Cationic metabolites in faeces of untreated C57BL/6 mice

Faeces from young adult male C57BL/6 mice bought from three commercial breeders were extracted in buffered saline. The extracts were analysed by capillary electrophoresis–time-of-flight mass spectrometry in positive-ion mode, which captures amino acids, amines, nucleosides and vitamins. These mice were the untreated reference in a study of antibiotic effects on the gut microbiota and its metabolites.

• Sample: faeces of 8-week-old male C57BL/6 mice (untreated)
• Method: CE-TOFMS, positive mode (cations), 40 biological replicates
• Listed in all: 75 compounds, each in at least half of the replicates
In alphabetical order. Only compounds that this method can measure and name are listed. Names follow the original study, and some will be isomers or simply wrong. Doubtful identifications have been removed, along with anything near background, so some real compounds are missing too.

• 1-Aminopropan-2-ol
• 1-Methyl-4-imidazoleacetic acid
• 2-Aminoadipic acid
• 2-Aminobutyric acid
• 3-Aminoisobutyric acid
• 3-Methylhistidine
• 4-Aminobenzoic acid
• 5-Aminopentanoic acid
• 5-Hydroxylysine
• Adenine
• Adenosine
• Ala-Ala
• Alanine
• Arginine
• Aspartic acid
• beta-Alanine
• Cadaverine
• Choline
• Citrulline
• Creatine
• Cytidine
• Deoxycarnitine
• Deoxyguanosine
• Diaminopimelic acid
• Dimethylglycine
• GABA
• Glutamic acid
• Glutamine
• Glycerol
• Glycine
• Guanine
• Guanosine
• Histidine
• Homoserine
• Hydroxyproline
• Hypoxanthine
• Imidazolepropionic acid
• Inosine
• Isoleucine
• Leucine
• Lysine
• Methionine
• N-Acetylglucosamine
• N-Acetyllysine
• N-Acetylornithine
• N-Methylalanine
• N-Methylproline
• N6,N6,N6-Trimethyllysine
• N6-Acetyllysine
• N6-Carboxymethyllysine
• N8-Acetylspermidine
• Nicotinic acid
• NMN
• Ornithine
• Phenylalanine
• Pipecolic acid
• Proline
• Pyridoxal
• Pyridoxamine 5'-phosphate
• Pyridoxine
• S-Adenosylmethionine
• Serine
• Spermidine
• Taurine
• Thiamine
• Thiamine monophosphate
• Threonine
• Trimethylamine
• Tryptophan
• Tyramine
• Tyrosine
• Uracil
• Uridine
• Urocanic acid
• Valine

Besides the common amino acids, the list contains compounds that mainly come from bacteria. Examples are the cell-wall amino acid diaminopimelic acid, the amines cadaverine, tyramine and trimethylamine, and imidazolepropionic acid, a microbial product of histidine.